**TG 14:0_16:0_16:0**

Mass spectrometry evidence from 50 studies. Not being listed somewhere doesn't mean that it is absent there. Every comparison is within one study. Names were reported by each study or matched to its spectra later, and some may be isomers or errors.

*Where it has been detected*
• blood plasma (Homo sapiens) [4 studies]
• liver (Mus musculus) [4 studies]
• heart (Mus musculus) [4 studies]
• blood serum (Homo sapiens) [2 studies]
• blood plasma (Mus musculus) [2 studies]
• whole organism (Aphis gossypii) [1 study]
• coelomic fluid (Azumapecten farreri) [1 study]
• BmN cells (Bombyx mori) [1 study]
• liver (Canis lupus familiaris) [1 study]
• lung (Canis lupus familiaris) [1 study]
• lung (Canis lupus familiaris with Toxocara canis) [1 study]
• whole adult (Drosophila melanogaster) [1 study]
• blood serum (Gallus gallus) [1 study]
• HCT116 cells (Homo sapiens) [1 study]
• iPSC-derived brain organoids (Homo sapiens) [1 study]
• LIM1215 cells (Homo sapiens) [1 study]
• HEC-1-B cells (Homo sapiens) [1 study]
• breast milk (Homo sapiens) [1 study]
• gingiva (Homo sapiens) [1 study]
• HepG2 cells (Homo sapiens) [1 study]
• OVCAR-8 cells (Homo sapiens) [1 study]
• PANC-1 cells (Homo sapiens) [1 study]
• SW1990 cells (Homo sapiens) [1 study]
• skin wound (Mus musculus) [1 study]
• skin (Mus musculus) [1 study]
• colon (Mus musculus) [1 study]
• C2C12 cells (Mus musculus) [1 study]
• hepatocytes (Mus musculus) [1 study]
• milk (Mus musculus) [1 study]
• renal proximal tubule cells (Mus musculus) [1 study]
• brain (Mus musculus) [1 study]
• kidney (Mus musculus) [1 study]
• eye (Mus musculus) [1 study]
• cerebral cortex (Mus musculus) [1 study]
• retina (Mus musculus) [1 study]
• colon contents (Mus musculus) [1 study]
• colon contents (Mus musculus with Trichinella spiralis) [1 study]
• cultured cells (Mycobacterium smegmatis) [1 study]
• skeletal muscle satellite cells (Ovis aries) [1 study]
• left ventricle (Papio anubis) [1 study]
• cultured cells (Saccharomyces cerevisiae) [1 study]
• backfat (Sus scrofa) [1 study]
• liver (Sus scrofa) [1 study]
• larva (Tenebrio molitor) [1 study]

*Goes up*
• rheumatoid arthritis responding to TNF-alpha inhibitors vs healthy — human blood plasma — 2.3-fold (n=10)
• FH-deficient RCC vs no-tumor controls — human blood plasma — 3.1-fold (n=10)
• palmitate (0.25 mM, 24 h) vs untreated — human HepG2 hepatoma cells — 9.6-fold (n=3)

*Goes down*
• fatal vs asymptomatic COVID-19 — serum of adult COVID-19 patients without major comorbidities — 4.2-fold (n=16)
• ECI2 overexpression vs negative control vector — human HCT116 colorectal cancer cells — 2.3-fold (n=3)